Stationary versus exponential-phase axenic Leishmania lainsoni amastigotes: polar metabolites

Axenic amastigotes of an EGFP-tagged Leishmania lainsoni clone were grown in acidic, glucose-supplemented medium at 34 °C. Cells in stationary phase, which are quiescent after nutrient depletion, were compared with proliferating exponential-phase cells. Equal cell numbers were extracted and analysed by HILIC LC-MS in negative mode.

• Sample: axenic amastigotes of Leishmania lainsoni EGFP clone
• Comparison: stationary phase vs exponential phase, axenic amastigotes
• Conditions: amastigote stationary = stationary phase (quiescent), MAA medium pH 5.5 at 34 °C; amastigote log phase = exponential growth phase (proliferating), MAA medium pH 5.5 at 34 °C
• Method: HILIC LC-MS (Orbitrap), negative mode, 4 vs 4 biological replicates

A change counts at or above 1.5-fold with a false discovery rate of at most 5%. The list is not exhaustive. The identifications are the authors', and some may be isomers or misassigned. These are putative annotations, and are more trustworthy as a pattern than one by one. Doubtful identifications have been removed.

Of 10 compounds tested, 1 was higher and 5 lower in “amastigote stationary” than in “amastigote log phase”.

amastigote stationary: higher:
Uridine: 2.1×, 4/4 agree.

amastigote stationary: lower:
Ribose: 37×, 3/3 agree; Glucose: 17×, 4/4 agree; Taurine: 12×, 4/4 agree; Aspartic acid: 4.9×, 4/4 agree; Allantoin: 3.2×, 4/4 agree.

Free ribose and glucose fall most steeply in stationary amastigotes. This fits the exhaustion of sugars in spent culture medium, and the sugars' decline may partly reflect less glucose carried over from the medium. Taurine, aspartate and allantoin also decrease, whereas uridine is modestly higher.